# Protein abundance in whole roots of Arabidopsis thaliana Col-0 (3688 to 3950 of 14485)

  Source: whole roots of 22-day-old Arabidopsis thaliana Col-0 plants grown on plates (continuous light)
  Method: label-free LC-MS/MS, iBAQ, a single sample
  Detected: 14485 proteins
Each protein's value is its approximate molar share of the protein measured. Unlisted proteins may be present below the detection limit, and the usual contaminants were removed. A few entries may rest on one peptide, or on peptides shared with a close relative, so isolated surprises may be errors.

3688. VAC14 Protein VAC14 homolog [Q9ZU97]	26 ppm
3689. SRK2G Serine/threonine-protein kinase SRK2G [P43292]	26 ppm
3690. At3g54440 beta-galactosidase [AT3G54440]	26 ppm
3691. VPS26A Vacuolar protein sorting-associated protein 26A [Q9FJD0]	26 ppm
3692. At1g69030 BSD domain-containing protein [AT1G69030]	26 ppm
3693. CID4 Polyadenylate-binding protein-interacting protein 4 [Q94AM9]	26 ppm
3694. CuAOgamma2 Amine oxidase [copper-containing] gamma 2 [Q9M2B9]	26 ppm
3695. TRX9 Thioredoxin H9 [Q9C9Y6]	26 ppm
3696. TUBA1 Tubulin alpha-1 chain [P11139]	26 ppm
3697. WHY1 Single-stranded DNA-binding protein WHY1, chloroplastic [Q9M9S3]	26 ppm
3698. COG4 Conserved oligomeric Golgi complex subunit 4 [Q8L838]	26 ppm
3699. GLYK D-glycerate 3-kinase, chloroplastic [Q944I4]	26 ppm
3700. SEC10a Exocyst complex component SEC10a [X5JA13]	26 ppm
3701. At2g23940 Transmembrane protein [AT2G23940]	26 ppm
3702. SMC3 Structural maintenance of chromosomes protein 3 [Q56YN8]	26 ppm
3703. At4g08690 (thale cress) hypothetical protein [AT4G08690]	26 ppm
3704. NHL1 NDR1/HIN1-like protein 1 [Q9SRN0]	26 ppm
3705. PGIP2 Polygalacturonase inhibitor 2 [Q9M5J8]	26 ppm
3706. SYP121 Syntaxin-121 [Q9ZSD4]	26 ppm
3707. FTSHI5 Probable inactive ATP-dependent zinc metalloprotease FTSHI 5, chloroplastic [F4J3N2]	26 ppm
3708. LCAT3 Phospholipase A(1) LCAT3 [Q93V61]	26 ppm
3709. At3g22520 DUF7081 domain-containing protein [AT3G22520]	26 ppm
3710. At1g30880 Uncharacterized protein [AT1G30880]	26 ppm
3711. ACL5 Thermospermine synthase ACAULIS5 [Q9S7X6]	26 ppm
3712. ACO4 1-aminocyclopropane-1-carboxylate oxidase 4 [Q06588]	26 ppm
3713. At1g05150 Uncharacterized TPR repeat-containing protein At1g05150 [O23052]	26 ppm
3714. SCPL12 Serine carboxypeptidase-like 12 [O81009]	26 ppm
3715. At4g10440 Probable methyltransferase PMT17 [Q9SZX8]	26 ppm
3716. UGT76C5 UDP-glycosyltransferase 76C5 [Q9FI97]	26 ppm
3717. DGD2 Digalactosyldiacylglycerol synthase 2, chloroplastic [Q8W1S1]	26 ppm
3718. BIA1 BAHD acyltransferase BIA1 [O23393]	26 ppm
3719. LHCB4.1 Chlorophyll a-b binding protein CP29.1, chloroplastic [Q07473]	26 ppm
3720. At4g35905 Protein preY, mitochondrial [AT4G35905]	26 ppm
3721. At1g16560 Post-GPI attachment to proteins factor 3 [AT1G16560]	26 ppm
3722. CLT3 Protein CLT3, chloroplastic [Q8RWL5]	26 ppm
3723. At5g48335 At5g48335 [AT5G48335]	26 ppm
3724. MEBL Membrane protein of ER body-like protein [Q8LPT3]	26 ppm
3725. At3g51130 PHAF1 protein At3g51130 [Q9SD33]	26 ppm
3726. At4g35785 RNA-binding (RRM/RBD/RNP motifs) family protein [AT4G35785]	26 ppm
3727. MTN2 5'-methylthioadenosine/S-adenosylhomocysteine nucleosidase [Q7XA67]	26 ppm
3728. At5g11240 Uncharacterized protein At5g11240 [AT5G11240]	26 ppm
3729. At3g04170 Germin-like protein subfamily 1 member 3 [Q9M8X3]	26 ppm
3730. rps11 Small ribosomal subunit protein uS11c [P56802]	26 ppm
3731. BRIX1-2 Ribosome biogenesis protein BRX1 homolog 2 [Q9C928]	26 ppm
3732. At2g34310 Uncharacterized protein [AT2G34310]	26 ppm
3733. At2g25355 Ribosomal RNA-processing protein 40 [AT2G25355]	26 ppm
3734. UBC35 Ubiquitin-conjugating enzyme E2 35 [Q94A97]	26 ppm
3735. UBP3 Ubiquitin carboxyl-terminal hydrolase 3 [O24454]	26 ppm
3736. gpmA2 2,3-bisphosphoglycerate-dependent phosphoglycerate mutase 2 [F4I8M8]	26 ppm
3737. At1g47970 At1g47970 [AT1G47970]	26 ppm
3738. At1g56680 chitinase [AT1G56680]	26 ppm
3739. BAM1 Beta-amylase 1, chloroplastic [Q9LIR6]	26 ppm
3740. HAG3 Elongator complex protein 3 [Q93ZR1]	26 ppm
3741. At5g58800 Probable NAD(P)H dehydrogenase (quinone) FQR1-like 3 [Q9LUX9]	26 ppm
3742. CBL3 Calcineurin B-like protein 3 [Q8LEM7]	25 ppm
3743. At4g29360 Glucan endo-1,3-beta-glucosidase 12 [Q8VYE5]	25 ppm
3744. At4g24350 Phosphorylase superfamily protein [AT4G24350]	25 ppm
3745. At2g28680 Cupin type-1 domain-containing protein [AT2G28680]	25 ppm
3746. RDM16 Protein RDM16 [Q9C7E7]	25 ppm
3747. PHOX4 Protein PHOX4 [F4JTI1]	25 ppm
3748. At3g48380 Probable Ufm1-specific protease [Q9STL8]	25 ppm
3749. UGT90A1 UDP-glycosyltransferase 90A1 [Q9ZVX4]	25 ppm
3750. At1g72175 E3 ubiquitin-protein ligase RNF170-like protein (DUF 1232) [AT1G72175]	25 ppm
3751. UGT79B4 UDP-glycosyltransferase 79B4 [Q9LJA6]	25 ppm
3752. SUS4 Sucrose synthase 4 [Q9LXL5]	25 ppm
3753. LYSA1 Diaminopimelate decarboxylase 1, chloroplastic [Q949X7]	25 ppm
3754. At3g51980 Nucleotide exchange factor Fes1 domain-containing protein [AT3G51980]	25 ppm
3755. PUMP5 Mitochondrial uncoupling protein 5 [Q9SJY5]	25 ppm
3756. AT3G09980	25 ppm
3757. At3g26560 Probable pre-mRNA-splicing factor ATP-dependent RNA helicase DEAH5 [Q38953]	25 ppm
3758. AAO2 Indole-3-acetaldehyde oxidase [Q7G192]	25 ppm
3759. RPL15 Large ribosomal subunit protein uL15c [P25873]	25 ppm
3760. SEC6 Exocyst complex component SEC6 [Q94AI6]	25 ppm
3761. AT5G05480	25 ppm
3762. At5g14790 TOG domain-containing protein [AT5G14790]	25 ppm
3763. RAF24 RAF-like serine/threonine-protein kinase 24 [O64768]	25 ppm
3764. At1g43860 At1g43860 [AT1G43860]	25 ppm
3765. At1g74010 strictosidine synthase [AT1G74010]	25 ppm
3766. AT5G08450	25 ppm
3767. SKP1A SKP1-like protein 1A [Q39255]	25 ppm
3768. FHY Bifunctional riboflavin kinase/FMN phosphatase [Q84MD8]	25 ppm
3769. FLA18 Fasciclin-like arabinogalactan protein 18 [Q93W32]	25 ppm
3770. At1g64390 Endoglucanase 6 [Q42059]	25 ppm
3771. CUL3A Cullin-3A [Q9ZVH4]	25 ppm
3772. TCP22 Transcription factor TCP22 [Q9C7G4]	25 ppm
3773. BGAL9 Beta-galactosidase 9 [Q9SCV3]	25 ppm
3774. At3g04480 Diphthine--ammonia ligase [AT3G04480]	25 ppm
3775. At3g47200 UPF0481 protein At3g47200 [Q9SD53]	25 ppm
3776. UGT79B8 UDP-glycosyltransferase 79B8 [O81010]	25 ppm
3777. At3g62710 Uncharacterized protein [AT3G62710]	25 ppm
3778. PUX7 Plant UBX domain-containing protein 7 [Q94JZ8]	25 ppm
3779. U1A U1 small nuclear ribonucleoprotein A [Q39244]	25 ppm
3780. UGT84A4 UDP-glycosyltransferase 84A4 [O23402]	25 ppm
3781. ERF1-3 Eukaryotic peptide chain release factor subunit 1-3 [P35614]	25 ppm
3782. TPS1 Alpha,alpha-trehalose-phosphate synthase [UDP-forming] 1 [Q9SYM4]	25 ppm
3783. At3g58140 Phenylalanine--tRNA ligase, chloroplastic/mitochondrial [Q94K73]	25 ppm
3784. DPE1 4-alpha-glucanotransferase DPE1, chloroplastic/amyloplastic [Q9LV91]	25 ppm
3785. At3g15610 Serine-threonine kinase receptor-associated protein [AT3G15610]	25 ppm
3786. CDC5 Cell division cycle 5-like protein [P92948]	25 ppm
3787. ISPD 2-C-methyl-D-erythritol 4-phosphate cytidylyltransferase, chloroplastic [P69834]	25 ppm
3788. BASS2 Sodium/pyruvate cotransporter BASS2, chloroplastic [Q1EBV7]	25 ppm
3789. At3g62110 AT3g62110 [AT3G62110]	25 ppm
3790. At2g46630 Putative extensin [AT2G46630]	25 ppm
3791. SEC23A Protein transport protein SEC23 A [Q84WV4]	25 ppm
3792. At5g16870 peptidyl-tRNA hydrolase [AT5G16870]	25 ppm
3793. AT5G47950	25 ppm
3794. At2g36885 Expressed protein [AT2G36885]	25 ppm
3795. At1g56145 non-specific serine/threonine protein kinase [AT1G56145]	25 ppm
3796. VPS9A Vacuolar protein sorting-associated protein 9A [Q9LT31]	25 ppm
3797. PEP RNA-binding KH domain-containing protein PEPPER [Q9SZH4]	25 ppm
3798. At1g48200 At1g48200 [AT1G48200]	25 ppm
3799. BAT1 Brassinosteroid-related acyltransferase 1 [Q9SZ58]	25 ppm
3800. BIG Auxin transport protein BIG [Q9SRU2]	25 ppm
3801. EXO84B Exocyst complex component EXO84B [Q9LTB0]	25 ppm
3802. SLP2 Shewanella-like protein phosphatase 2 [Q944L7]	25 ppm
3803. ABCC2 ABC transporter C family member 2 [Q42093]	25 ppm
3804. ISPF 2-C-methyl-D-erythritol 2,4-cyclodiphosphate synthase, chloroplastic [Q9CAK8]	25 ppm
3805. AT4G29520	25 ppm
3806. At5g65250 Transmembrane protein [AT5G65250]	25 ppm
3807. UGT71D1 UDP-glycosyltransferase 71D1 [O82383]	25 ppm
3808. FAD2 Delta(12)-fatty-acid desaturase [P46313]	25 ppm
3809. At1g15400 Uncharacterized protein At1g15400 [Q9XI29]	25 ppm
3810. PDIL5-3 Protein disulfide-isomerase 5-3 [Q9LJU2]	25 ppm
3811. PPRD2 Polyprenal reductase 2 [Q9SI62]	25 ppm
3812. At2g16710 Iron-sulfur assembly protein IscA-like 1, mitochondrial [Q8LBM4]	25 ppm
3813. At5g48960 HAD-superfamily hydrolase, subfamily IG, 5'-nucleotidase [AT5G48960]	25 ppm
3814. BOLA1 Protein BOLA1, chloroplastic [Q682I1]	25 ppm
3815. HDA19 Histone deacetylase 19 [O22446]	25 ppm
3816. TT10 Laccase-15 [Q84J37]	25 ppm
3817. ACP1 Acyl carrier protein 1, chloroplastic [P11829]	25 ppm
3818. CIPK26 CBL-interacting serine/threonine-protein kinase 26 [Q84VQ3]	25 ppm
3819. SCPL28 Serine carboxypeptidase-like 28 [Q8S8K6]	25 ppm
3820. RABA5B Ras-related protein RABA5b [Q9SRS5]	25 ppm
3821. FLA16 Fasciclin-like arabinogalactan protein 16 [Q8RWC5]	25 ppm
3822. EIF4B1 Eukaryotic translation initiation factor 4B1 [Q9LIN5]	25 ppm
3823. EXO70A1 Exocyst complex component EXO70A1 [Q9LZD3]	25 ppm
3824. CEP3 KDEL-tailed cysteine endopeptidase CEP3 [Q9STL5]	25 ppm
3825. rps8 Small ribosomal subunit protein uS8c [P56801]	25 ppm
3826. DELTA-OAT Ornithine aminotransferase, mitochondrial [Q9FNK4]	25 ppm
3827. ECA4 Calcium-transporting ATPase 4, endoplasmic reticulum-type [Q9XES1]	25 ppm
3828. SMC1 Structural maintenance of chromosomes protein 1 [Q6Q1P4]	25 ppm
3829. NUDT15 Nudix hydrolase 15, mitochondrial [Q8GYB1]	25 ppm
3830. At3g42630 Pentatricopeptide repeat-containing protein At3g42630 [Q9M2A1]	25 ppm
3831. TRX1 Thioredoxin H1 [P29448]	25 ppm
3832. SQD1 UDP-sulfoquinovose synthase, chloroplastic [O48917]	25 ppm
3833. At2g20550 AT2G20550 protein [AT2G20550]	25 ppm
3834. XDH1 Xanthine dehydrogenase 1 [Q8GUQ8]	25 ppm
3835. At3g19340 Aminopeptidase (DUF3754) [AT3G19340]	25 ppm
3836. JMJ30 Lysine-specific demethylase JMJ30 [Q8RWR1]	25 ppm
3837. At1g75980 Single hybrid motif superfamily protein [AT1G75980]	25 ppm
3838. MSL1 Mechanosensitive ion channel protein 1, mitochondrial [Q8VZL4]	25 ppm
3839. At3g58600 Adaptin ear-binding coat-associated protein 1 NECAP-1 [AT3G58600]	25 ppm
3840. DPL1 Sphingosine-1-phosphate lyase [Q9C509]	25 ppm
3841. VHA-a1 V-type proton ATPase subunit a1 [Q8RWZ7]	25 ppm
3842. NUP205 Nuclear pore complex protein NUP205 [F4KBW6]	25 ppm
3843. At3g44620 acid phosphatase [AT3G44620]	24 ppm
3844. TIC21 Protein TIC 21, chloroplastic [Q9SHU7]	24 ppm
3845. VPS54 Vacuolar protein sorting-associated protein 54, chloroplastic [F4JT76]	24 ppm
3846. At4g30600 AT4g30600/F17I23_60 [AT4G30600]	24 ppm
3847. UGT71C4 Flavonol 3-O-glucosyltransferase UGT71C4 [Q9LML6]	24 ppm
3848. PRN1 Pirin-1 [Q9LX49]	24 ppm
3849. At4g18905 Transducin/WD40 repeat-like superfamily protein [AT4G18905]	24 ppm
3850. At4g21110 AT4g21110/F7J7_50 [AT4G21110]	24 ppm
3851. At1g22800 Putative methyltransferase At1g22800, mitochondrial [O80543]	24 ppm
3852. XRN3 5'-3' exoribonuclease 3 [Q9FQ03]	24 ppm
3853. At2g20280 Zinc finger CCCH domain-containing protein 21 [Q9SK74]	24 ppm
3854. HSD4 [AT5G50690]	24 ppm
3855. WDR5A COMPASS-like H3K4 histone methylase component WDR5A [Q9M2Z2]	24 ppm
3856. HPR Glycerate dehydrogenase HPR, peroxisomal [Q9C9W5]	24 ppm
3857. RPL24 Large ribosomal subunit protein uL24c [P92959]	24 ppm
3858. At5g65950 Uncharacterized protein At5g65950 [AT5G65950]	24 ppm
3859. At4g39880 Large ribosomal subunit protein uL23m [AT4G39880]	24 ppm
3860. ACH2 Acyl-CoA hydrolase 2 [F4HU51]	24 ppm
3861. At5g49900 Non-lysosomal glucosylceramidase [AT5G49900]	24 ppm
3862. FKBP42 Peptidyl-prolyl cis-trans isomerase FKBP42 [Q9LDC0]	24 ppm
3863. At5g42770 (thale cress) hypothetical protein [AT5G42770]	24 ppm
3864. PABN2 Polyadenylate-binding protein 2 [Q9FJN9]	24 ppm
3865. LIS U4/U6 small nuclear ribonucleoprotein PRP4-like protein [O22212]	24 ppm
3866. At1g66070 Eukaryotic translation initiation factor 3 subunit J [AT1G66070]	24 ppm
3867. NAT3 Nucleobase-ascorbate transporter 3 [Q8GZD4]	24 ppm
3868. SEH1 Protein SEH1 [Q93VR9]	24 ppm
3869. CDC25 Dual specificity phosphatase Cdc25 [Q8GY31]	24 ppm
3870. At5g18470 Bulb-type lectin domain-containing protein [AT5G18470]	24 ppm
3871. SURF1 Surfeit locus protein 1 [Q9SE51]	24 ppm
3872. ECT1 YTH domain-containing protein ECT1 [Q3MK94]	24 ppm
3873. SNX2B Sorting nexin 2B [B9DFS6]	24 ppm
3874. At1g55450 S-adenosyl-L-methionine-dependent methyltransferases superfamily protein [AT1G55450]	24 ppm
3875. At3g15410 Leucine-rich repeat (LRR) family protein [AT3G15410]	24 ppm
3876. S-ACP-DES1 Stearoyl-[acyl-carrier-protein] 9-desaturase 1, chloroplastic [Q9LF04]	24 ppm
3877. At5g47570 NADH dehydrogenase [ubiquinone] 1 beta subcomplex subunit 8, mitochondrial [Q9FGK0]	24 ppm
3878. GTE1 Transcription factor GTE1 [Q84XV2]	24 ppm
3879. At4g15520 tRNA/rRNA methyltransferase SpoU type domain-containing protein [AT4G15520]	24 ppm
3880. DRT100 DNA damage-repair/toleration protein DRT100 [Q00874]	24 ppm
3881. PMD1 Peroxisomal and mitochondrial division factor 1 [Q9LXR8]	24 ppm
3882. CKA3 Casein kinase II subunit alpha-3 [O64817]	24 ppm
3883. TFIIS Transcription elongation factor TFIIS [Q9ZVH8]	24 ppm
3884. SAC8 Phosphoinositide phosphatase SAC8 [Q96328]	24 ppm
3885. HIPL1 HIPL1 protein [Q9SSG3]	24 ppm
3886. SERGT1 Peptidyl serine alpha-galactosyltransferase [Q8VYF9]	24 ppm
3887. atpE ATP synthase epsilon chain, chloroplastic [P09468]	24 ppm
3888. FOLD1 Bifunctional protein FolD 1, mitochondrial [A2RVV7]	24 ppm
3889. GIP1 GBF-interacting protein 1 [Q8VZS6]	24 ppm
3890. SAE1B-2 [AT5G50680]	24 ppm
3891. TOM2A Tobamovirus multiplication protein 2A [Q9C5W7]	24 ppm
3892. PUX8 Plant UBX domain-containing protein 8 [F4JPR7]	24 ppm
3893. AGM1 Arabinogalactan O-methyltransferase 1 [Q9C7F9]	24 ppm
3894. COG3 Conserved oligomeric Golgi complex subunit 3 [F4HQ84]	24 ppm
3895. TPR4 Topless-related protein 4 [Q27GK7]	24 ppm
3896. CK1 Probable choline kinase 1 [Q9M9H6]	24 ppm
3897. At3g18790 (thale cress) hypothetical protein [AT3G18790]	24 ppm
3898. E1-BETA-2 Pyruvate dehydrogenase E1 component subunit beta-3, chloroplastic [O64688]	24 ppm
3899. VTL5 Vacuolar iron transporter homolog 2.1 [Q9LSF6]	24 ppm
3900. At4g19150 Ankyrin repeat family protein [AT4G19150]	24 ppm
3901. AIH Agmatine deiminase [Q8GWW7]	24 ppm
3902. CYP19-2 Peptidyl-prolyl cis-trans isomerase CYP19-2 [Q9SKQ0]	24 ppm
3903. MIP2 MAG2-interacting protein 2 [Q9FIN7]	24 ppm
3904. At1g18250 Thaumatin-like protein [P50699]	24 ppm
3905. LSG1-2 GTPase LSG1-2 [Q9SJF1]	24 ppm
3906. NSP3 Thiohydroximate-O-sulfate sulfur/sulfate-lyase (nitrile-forming) NSP3 [O04318]	24 ppm
3907. At5g02280 Trafficking protein particle complex subunit [AT5G02280]	24 ppm
3908. At4g28450 DDB1- and CUL4-associated factor 13 [AT4G28450]	24 ppm
3909. CDKC-2 Cyclin-dependent kinase C-2 [Q8W4P1]	24 ppm
3910. PRMT14 Probable histone-arginine methyltransferase 1.4 [A3KPF2]	24 ppm
3911. ELI5 Phenylacetaldehyde synthase [Q8RY79]	24 ppm
3912. MBD11 Methyl-CpG-binding domain-containing protein 11 [Q9LW00]	24 ppm
3913. PSP Phosphoserine phosphatase, chloroplastic [O82796]	24 ppm
3914. At2g39530 CASP-like protein 4D1 [Q8GWD5]	24 ppm
3915. ELM1 Mitochondrial fission protein ELM1 [Q93YN4]	24 ppm
3916. RZ1C Glycine-rich RNA-binding protein RZ1C [Q8RWN5]	24 ppm
3917. PNP2 Polyribonucleotide nucleotidyltransferase 2, mitochondrial [Q9S7G6]	24 ppm
3918. At3g20100 Uncharacterized protein [AT3G20100]	24 ppm
3919. CYP21-1 Peptidyl-prolyl cis-trans isomerase CYP21-1 [O49605]	24 ppm
3920. At4g36945 PI-PLC X domain-containing protein At5g67130 [AT4G36945]	24 ppm
3921. LHCA1 Chlorophyll a-b binding protein 6, chloroplastic [Q01667]	24 ppm
3922. At2g18990 Thioredoxin domain-containing protein 9 homolog [O64628]	24 ppm
3923. SHL Chromatin remodeling protein SHL [Q9FEN9]	24 ppm
3924. SDR3b Short-chain dehydrogenase reductase 3b [Q94K41]	24 ppm
3925. At4g16800 Probable enoyl-CoA hydratase 2, mitochondrial [F4JML5]	24 ppm
3926. AT5G43460	23 ppm
3927. At5g49980 Transport inhibitor response 1-like protein [Q9LTX2]	23 ppm
3928. PATROL1 Protein unc-13 homolog [Q8RX56]	23 ppm
3929. SCAMP3 Secretory carrier-associated membrane protein 3 [Q9M5P2]	23 ppm
3930. AT1G34220	23 ppm
3931. PPA4 Soluble inorganic pyrophosphatase 4 [Q9LFF9]	23 ppm
3932. RABA4B Ras-related protein RABA4b [Q9SMQ6]	23 ppm
3933. At2g20390 Cytochrome oxidase complex assembly protein [AT2G20390]	23 ppm
3934. At5g67150 HXXXD-type acyl-transferase family protein [AT5G67150]	23 ppm
3935. At1g29660 GDSL esterase/lipase At1g29660 [Q9C7N5]	23 ppm
3936. At3g27930 Beta-galactosidase [AT3G27930]	23 ppm
3937. SSL1 Protein STRICTOSIDINE SYNTHASE-LIKE 1 [F4IJZ6]	23 ppm
3938. At4g22300 Probable carboxylesterase SOBER1-like [Q8GYK2]	23 ppm
3939. At4g13270 Uncharacterized protein AT4g13270 [AT4G13270]	23 ppm
3940. AL3 PHD finger protein ALFIN-LIKE 3 [Q9M2B4]	23 ppm
3941. PSBQ2 Oxygen-evolving enhancer protein 3-2, chloroplastic [Q41932]	23 ppm
3942. TH2 Bifunctional TH2 protein, mitochondrial [F4KFT7]	23 ppm
3943. At3g13150 Pentatricopeptide repeat-containing protein At3g13150 [Q9LK58]	23 ppm
3944. At1g32220 Uncharacterized protein At1g32220, chloroplastic [Q9FVR6]	23 ppm
3945. CALS10 Callose synthase 10 [Q9SJM0]	23 ppm
3946. NUG2 Nuclear/nucleolar GTPase 2 [Q9C923]	23 ppm
3947. GATA Glutamyl-tRNA(Gln) amidotransferase subunit A, chloroplastic/mitochondrial [Q9LI77]	23 ppm
3948. UNE12 Transcription factor UNE12 [O22768]	23 ppm
3949. SCPL50 Serine carboxypeptidase-like 50 [Q9M9Q6]	23 ppm
3950. SCPL51 Serine carboxypeptidase-like 51 [Q67Y83]	23 ppm